## Metabolites of field-collected Riccia gothica thalli from a Swedish soil crust

Riccia gothica is a thallose liverwort of dry, open ground. This material was collected from a biological soil crust in southern Sweden. Cleaned thalli were frozen, extracted in cold aqueous methanol and analysed by reverse-phase LC–MS in negative ion mode. Names come from automated in-silico annotation of fragment spectra and should be read as tentative.

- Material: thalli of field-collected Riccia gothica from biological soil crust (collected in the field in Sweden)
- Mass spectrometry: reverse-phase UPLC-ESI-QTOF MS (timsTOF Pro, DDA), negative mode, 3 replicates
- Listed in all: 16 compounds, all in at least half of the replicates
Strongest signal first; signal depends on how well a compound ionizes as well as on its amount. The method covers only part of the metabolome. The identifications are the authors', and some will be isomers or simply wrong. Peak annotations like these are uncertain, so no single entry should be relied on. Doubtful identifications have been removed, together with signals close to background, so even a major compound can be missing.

| Compound | Found in |
| --- | --- |
| gamma-Glu-Glu | 3/3 |
| Citrulline | 3/3 |
| Malic acid | 3/3 |
| Ornithine | 3/3 |
| Luteolin 7,3'-diglucuronide | 3/3 |
| Pyroglutamic acid | 3/3 |
| Isoplagiochin D | 3/3 |
| Uridine | 3/3 |
| Asparagine | 3/3 |
| LPE 20:5 | 3/3 |
| Glutamine | 3/3 |
| Pyruvic acid | 2/3 |
| FA 18:1 | 3/3 |
| Val-Tyr | 3/3 |
| LPE 18:0 | 3/3 |
| Riboflavin | 3/3 |

Nitrogen-rich compounds feature strongly: the dipeptide gamma-Glu-Glu, citrulline, ornithine, asparagine, glutamine and pyroglutamic acid. Isoplagiochin D belongs to the macrocyclic bis-bibenzyls, a class of specialized metabolites characteristic of liverworts. A luteolin diglucuronide is also detected.